Metabolites in MRSA/CRE biofilm-infected diabetic foot ulcer tissue from patients whose ulcers did not heal

Tissue was taken after surgical debridement from diabetic foot ulcers infected with biofilms of methicillin-resistant Staphylococcus aureus and carbapenem-resistant Enterobacteriaceae. These patients' ulcers had not healed after three months of follow-up. Small molecules and lipids were extracted with aqueous methanol and surveyed by untargeted liquid chromatography–mass spectrometry.

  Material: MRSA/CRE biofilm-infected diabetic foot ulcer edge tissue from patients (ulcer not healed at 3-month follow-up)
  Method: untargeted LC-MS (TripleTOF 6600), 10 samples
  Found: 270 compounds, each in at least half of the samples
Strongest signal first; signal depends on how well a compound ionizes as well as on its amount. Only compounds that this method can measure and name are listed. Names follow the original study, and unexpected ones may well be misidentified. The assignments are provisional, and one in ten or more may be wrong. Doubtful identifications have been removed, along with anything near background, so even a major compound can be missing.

Rank,Molecule
1,PC 18:1_18:1
2,PC 18:0_20:4
3,PC 18:0_20:3
4,PC 16:0_18:1
5,PC P-16:0_18:1
6,DG 18:0_20:4
7,Sphingosine
8,PE 18:0_20:4
9,PI 16:0_18:1
10,PC P-18:0/20:4
11,Phe-Lys
12,PC 18:0_20:2
13,CAR 18:1
14,Hypoxanthine
15,Leucine
16,PE 18:1_22:6
17,LPC 20:3
18,Ala-Arg
19,PE P-18:0/20:4
20,PC 18:1_18:2
21,DG 18:1_18:1
22,PC 18:0_18:1
23,Creatine
24,LPC 16:0
25,CAR 2:0
26,Glycocholic acid
27,Galactose
28,SM 18:1;O2/18:0
29,LPE 18:2
30,Glutathione
31,Sphinganine
32,TG 16:0_16:0_16:1
33,PC 18:0_22:6
34,Betaine
35,LPC 20:4
36,CAR 18:0
37,CAR 18:2
38,CAR 5:0
39,Arginine
40,CAR 16:0
41,PC 18:1_22:6
42,2-Aminobutyric acid
43,Pyroglutamic acid
44,Nicotinamide
45,Xanthine
46,LPC 18:0
47,CAR 16:1
48,SM 18:1;O2/18:1
49,Glutamic acid
50,PC 16:0_18:0
51,Acetic acid
52,Ser-Gly
53,LPC O-18:1
54,Proline
55,CAR 14:0
56,Choline
57,Pipecolic acid
58,Pro-Ile
59,SM 18:1;O2/24:1
60,Androstenedione
61,PE 18:1_18:1
62,Carnitine
63,Lysine
64,LPC P-16:0
65,Tyr-Val
66,Carnitine precursor gamma-butyrobetaine
67,ATP
68,Phe-Glu
69,Phe-Phe
70,Ser-Leu
71,CAR 3:0
72,Ala-Ile
73,Arg-Ile
74,alpha-Tocopherol
75,Tyr-Leu
76,Ser-Arg
77,Phe-Val
78,CAR 4:0
79,Imidazoleacetic acid
80,Gly-Phe
81,Trp-Pro
82,MG 18:2
83,Ile-Asp
84,IMP
85,PC O-18:1_18:1
86,PC 14:0_18:1
87,Ile-Ile
88,Guanosine
89,Tyr-Ser
90,LPE 18:1
91,Thr-Ile
92,LPC 18:1
93,Glycerophosphocholine
94,PC 16:0_18:2
95,Tyrosine
96,GMP
97,PC 18:0_18:0
98,1-Methylguanosine
99,LPC O-18:0
100,Leu-Leu
101,LPI 18:0
102,LPC 17:0
103,DG 18:1_18:2
104,Methionine
105,LPI 20:4
106,Thr-Phe
107,LPC 22:4
108,SM 18:1;O2/23:0
109,Gly-Tyr
110,Val-Arg
111,LPC 14:0
112,Trp-Glu
113,CAR 14:1
114,Asn-Leu
115,LPE 20:4
116,Gly-Leu
117,Asn-Trp
118,Ala-Phe
119,gamma-Glu-Gln
120,Val-Phe
121,Adenosine
122,Leu-Val
123,Histidine
124,Uric acid
125,Urocanic acid
126,Asn-Phe
127,PC 14:0_16:0
128,LPE 16:1
129,S-Adenosylhomocysteine
130,GABA
131,Leu-Ser
132,Pro-Trp
133,Guanine
134,Ile-Met
135,CMP
136,Arg-Pro
137,Arg-Trp
138,Trp-Leu
139,Tyr-Tyr
140,Ser-Trp
141,LPE 16:0
142,PE 16:0_22:6
143,Phosphocholine
144,Pro-Met
145,Arg-His
146,Leu-Glu
147,2-Hydroxyisobutyric acid
148,Deoxyadenosine
149,Heme
150,Trp-Phe
151,Tyr-Thr
152,Thymidine
153,DG 18:0_18:2
154,Trp-Thr
155,Ser-Phe
156,CAR 12:0
157,CDP-choline
158,Spermidine
159,Asn-Tyr
160,Ile-Ser
161,UMP
162,Arg-Glu
163,Tyr-Met
164,Leu-Lys
165,Bilirubin
166,Lys-Pro
167,LPC 20:1
168,Phenylalanine
169,Pro-Tyr
170,NAD+
171,Trp-His
172,Trp-Asp
173,Tyr-Phe
174,Val-Val
175,Homocysteine
176,Phe-Asn
177,Tyr-His
178,Pro-Val
179,gamma-Glu-Cys
180,Ile-Lys
181,S-Adenosylmethionine
182,Palmitic acid
183,Val-Gln
184,LPE 18:0
185,Thr-Pro
186,Trp-Tyr
187,Thr-Trp
188,FAD
189,Glycodeoxycholic acid
190,LPC 15:0
191,LPC 22:5
192,Trp-Asn
193,Arg-Ala
194,Pro-Ala
195,Inosine
196,Glucose 6-phosphate
197,Asp-Arg
198,CAR 8:0
199,Threonine
200,N-Acetylglutamine
201,MG 18:0
202,Sarcosine
203,Riboflavin
204,Thr-Gln
205,Biliverdin
206,dGMP
207,Leu-Gln
208,Pantothenic acid
209,Ergothioneine
210,Urea
211,LPC 20:2
212,Sphingosylphosphorylcholine
213,MG 16:0
214,Ile-Thr
215,CAR 10:0
216,Phe-Asp
217,LPC 16:1
218,SM 18:1;O2/14:0
219,Lys-Ile
220,Tyr-Asp
221,CAR 14:2
222,Ile-Gln
223,Malic acid
224,Val-Asp
225,Pro-Pro
226,UDP-N-acetylgalactosamine
227,Val-Thr
228,Asn-Met
229,Pro-Hyp
230,Glucose 1-phosphate
231,15-HETE
232,Lys-Glu
233,Trp-Lys
234,7-Methylguanine
235,FA 18:1
236,Cholesterol
237,7-Methylguanosine
238,Trp-Met
239,Gly-Pro
240,TG 14:0_18:0_18:1
241,Thr-Ser
242,ADP
243,CAR 6:0
244,Phe-Thr
245,Ser-Asp
246,Glycine
247,Pro-Asn
248,Succinic acid
249,MG 14:0
250,2-Hydroxyglutaric acid
251,Stearoyl ethanolamide
252,Arg-Met
253,Oleamide
254,PI 16:0_18:2
255,SM 18:1;O2/22:0
256,Mannose
257,Serine
258,Tyr-Ala
259,DG 16:0_16:0
260,FA 20:2
261,Ile-Val
262,12-HETE
263,Palmitoylethanolamide
264,Oleoyl ethanolamide
265,13-HODE
266,SM 18:1;O2/16:0
267,Cer 18:1;O2/16:0
268,PC 16:0_22:6
269,Hydroxyisocaproic acid
270,FA 18:2

Phosphatidylcholines, led by PC 18:1_18:1 and arachidonate-containing species, dominate the signal, followed by other membrane phospholipids, sphingoid bases and a long series of acylcarnitines. Many dipeptides are detected, consistent with protein breakdown in inflamed, infected tissue. Debrided ulcer tissue holds blood, inflammatory cells and bacteria, and untargeted intensities depend on how well each compound ionizes, so the ranking across compound classes is only a rough guide.